## Liver lipids of high-fat-fed Sprague Dawley rats after two weeks of the mitochondrial uncoupler OPC-163493 at 2 mg/kg/day

Sprague Dawley rats were fed a 60% fat diet for two weeks and then, still on the diet, given OPC-163493 or vehicle by mouth daily for two weeks before a piece of liver was taken. OPC-163493 is a mitochondrial uncoupler that lets protons leak across the inner mitochondrial membrane, so that fuel is burned without making ATP; after oral dosing it collects mainly in the liver and kidneys. Lipids and acylcarnitines were quantified with a targeted flow-injection kit, which reports lipid classes by total carbons and double bonds and cannot separate isomers.

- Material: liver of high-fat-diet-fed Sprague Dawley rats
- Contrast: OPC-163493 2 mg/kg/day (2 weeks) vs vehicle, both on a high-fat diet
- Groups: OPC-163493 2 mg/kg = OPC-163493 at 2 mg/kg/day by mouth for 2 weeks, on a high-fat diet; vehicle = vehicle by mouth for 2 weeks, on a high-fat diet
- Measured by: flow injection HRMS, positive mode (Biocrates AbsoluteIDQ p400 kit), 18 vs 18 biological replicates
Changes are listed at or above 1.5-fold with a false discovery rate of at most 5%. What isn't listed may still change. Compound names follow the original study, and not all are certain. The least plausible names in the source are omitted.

Of 73 compounds compared, none was higher and 10 lower in “OPC-163493 2 mg/kg” than in “vehicle”.

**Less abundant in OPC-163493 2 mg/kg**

| compound | factor | consistent replicates | q |
| --- | --- | --- | --- |
| TG 50:2 | 7-fold | 6/6 | 0.04 |
| TG 52:3 | 3.1-fold | 16/18 | 0.009 |
| TG 52:4 | 2.7-fold | 16/18 | 0.009 |
| TG 54:5 | 2.3-fold | 16/18 | 0.02 |
| TG 54:4 | 2.3-fold | 15/18 | 0.03 |
| TG 54:6 | 2.1-fold | 15/18 | 0.03 |
| TG 50:3 | 2-fold | 6/7 | 0.03 |
| CE 18:1 | 2-fold | 10/10 | 0.009 |
| TG 50:1 | 1.9-fold | 11/13 | 0.04 |
| CE 16:1 | 1.6-fold | 10/11 | 0.02 |

The lipids that fell were triglycerides and cholesteryl esters, the neutral storage lipids that build up in a fatty liver. TG 50:2 fell most, about sevenfold, and several 52- and 54-carbon triglycerides fell two- to threefold.